## 13-OxoODE

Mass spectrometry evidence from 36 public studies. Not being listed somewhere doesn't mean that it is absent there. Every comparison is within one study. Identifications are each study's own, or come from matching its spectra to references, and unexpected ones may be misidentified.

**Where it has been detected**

* feces (Mus musculus) | 4 studies
* blood plasma (Homo sapiens) | 2 studies
* blood serum (Mus musculus) | 2 studies
* leaf (Nicotiana tabacum) | 2 studies
* mycelium (Acrophialophora levis) | 1 study
* root (Arabidopsis thaliana) | 1 study
* leaf (Arabidopsis thaliana) | 1 study
* leaf (Arabidopsis thaliana with Botrytis cinerea) | 1 study
* whole plant (Arabidopsis thaliana) | 1 study
* fine root (Arrhenatherum elatius) | 1 study
* rumen fluid (Bos taurus) | 1 study
* leaf (Bougainvillea spectabilis) | 1 study
* leaf (Brassica oleracea with Xanthomonas campestris) | 1 study
* leaf (Chimonobambusa quadrangularis) | 1 study
* bulbil (Dioscorea polystachya) | 1 study
* HD11 cells (Gallus gallus) | 1 study
* leaf (Glycine max) | 1 study
* diabetic foot ulcer (Homo sapiens with Staphylococcus aureus) | 1 study
* fine root (Lathyrus pratensis) | 1 study
* fine root (Lotus corniculatus) | 1 study
* fine root (Medicago x varia) | 1 study
* intestinal contents (Micropterus salmoides) | 1 study
* feces (Mus musculus with Romboutsia ilealis) | 1 study
* colon contents (Mus musculus) | 1 study
* heart (Mus musculus) | 1 study
* blood plasma (Mus musculus) | 1 study
* bronchoalveolar lavage fluid (Mus musculus) | 1 study
* bronchoalveolar lavage fluid (Mus musculus with Influenza A virus) | 1 study
* root (Paeonia lactiflora) | 1 study
* pod (Phaseolus vulgaris) | 1 study
* leaf (Piper sarmentosum) | 1 study
* flower (Piper sarmentosum) | 1 study
* fruit (Piper sarmentosum) | 1 study
* root (Piper sarmentosum) | 1 study
* stem (Piper sarmentosum) | 1 study
* fine root (Plantago lanceolata) | 1 study
* fine root (Plantago media) | 1 study
* blood plasma (Rattus norvegicus) | 1 study
* leaf (Solanum lycopersicum) | 1 study
* leaf (Solanum tuberosum) | 1 study
* colon contents (Sus scrofa) | 1 study
* jejunum (Sus scrofa) | 1 study
* fine root (Trisetum flavescens) | 1 study
* fine root (Vicia cracca) | 1 study

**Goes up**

* bronchoalveolar lavage fluid of C57BL/6 mice | influenza X31 infection (day 7) vs mock | 2.8x (n=10)
* bronchoalveolar lavage fluid of C57BL/6 mice | influenza PR8 infection, 200 PFU (day 7) vs mock | 4.4x (n=10)
* bronchoalveolar lavage fluid of C57BL/6 mice | influenza PR8 infection (19 days) vs mock (PBS, 19 days) | 3.9x (n=4)
* bronchoalveolar lavage fluid of C57BL/6 mice | influenza PR8 infection (6 days) vs mock (PBS, 19 days) | 16x (n=4)
* bronchoalveolar lavage fluid of C57BL/6 mice | influenza PR8 infection (9 days) vs mock (PBS, 19 days) | 20x (n=4)
* bronchoalveolar lavage fluid of C57BL/6 mice | influenza PR8 infection (11 days) vs mock (PBS, 19 days) | 8.5x (n=4)
* bronchoalveolar lavage fluid of C57BL/6 mice | influenza PR8 infection (13 days) vs mock (PBS, 19 days) | 5.5x (n=3)
* bronchoalveolar lavage fluid of C57BL/6 mice | influenza PR8 infection (day 6) vs PBS mock | 4.1x (n=5)
* bronchoalveolar lavage fluid of C57BL/6 mice | influenza PR8 infection (day 9) vs PBS mock | 7.5x (n=5)
* bronchoalveolar lavage fluid of C57BL/6 mice | influenza X31 day 7 vs mock (PBS, day 13) | 2.1x (n=4)
* bronchoalveolar lavage fluid of C57BL/6 mice | influenza PR8 day 9 vs mock (PBS, day 13) | 4.2x (n=4)
* leaves of 1-month-old soybean (Glycine max cv. Daewon) plants | ethylene via ethephon (72 h) vs water control | 1.8x (n=4)